Metabolites in fecal water of overweight and obese adults before a calorie-restricted diet

Fecal water (the aqueous fraction of stool) was collected from overweight and obese adults, mostly women, at baseline, before they started a six-week hypocaloric diet. The diet was supplemented with protein- and inulin-enriched products. Small molecules were derivatized with ethyl chloroformate and measured by gas chromatography–mass spectrometry. Fecal water reflects both what the gut microbiota produce and what escapes digestion and absorption from the diet.

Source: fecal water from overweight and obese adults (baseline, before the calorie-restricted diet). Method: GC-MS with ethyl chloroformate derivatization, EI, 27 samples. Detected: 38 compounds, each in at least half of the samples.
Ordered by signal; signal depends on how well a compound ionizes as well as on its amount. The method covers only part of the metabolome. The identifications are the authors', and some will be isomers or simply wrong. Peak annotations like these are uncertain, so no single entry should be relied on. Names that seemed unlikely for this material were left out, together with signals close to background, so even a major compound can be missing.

1. Valeric acid
2. Oxalic acid	seen in 26 of 27
3. Alanine
4. Valine	seen in 26 of 27
5. Putrescine
6. Caproic acid
7. Lactic acid	seen in 26 of 27
8. Isoleucine	seen in 26 of 27
9. Glycerol
10. Proline	seen in 26 of 27
11. Glycine
12. Phenylacetic acid
13. Serine
14. GABA	seen in 26 of 27
15. Heptanoic acid
16. Galactose
17. 2-Aminobutyric acid	seen in 26 of 27
18. Pyroglutamic acid	seen in 26 of 27
19. beta-Alanine
20. p-Cresol	seen in 26 of 27
21. Hydrocinnamic acid
22. Fumaric acid	seen in 26 of 27
23. Threonine	seen in 26 of 27
24. Palmitic acid	seen in 26 of 27
25. Fructose	seen in 25 of 27
26. Arabinose	seen in 26 of 27
27. Uracil
28. Benzoic acid
29. 2-Hydroxycaproic acid
30. Oleic acid	seen in 25 of 27
31. Glyceric acid	seen in 26 of 27
32. cis-Caffeic acid	seen in 26 of 27
33. Thymine
34. Nicotinic acid	seen in 26 of 27
35. myo-Inositol	seen in 26 of 27
36. Pantothenic acid	seen in 26 of 27
37. 4-Hydroxybenzoic acid
38. Quinic acid

Many of the strongest signals are typical products of bacterial fermentation in the colon. These include short- and medium-chain fatty acids such as valeric, caproic and heptanoic acids, and aromatic products of amino acid breakdown such as phenylacetic acid, hydrocinnamic acid and p-cresol, alongside putrescine and GABA. Free amino acids such as alanine, valine, isoleucine and proline are also prominent, and plant-derived compounds such as quinic and caffeic acids appear near the bottom, likely from the diet.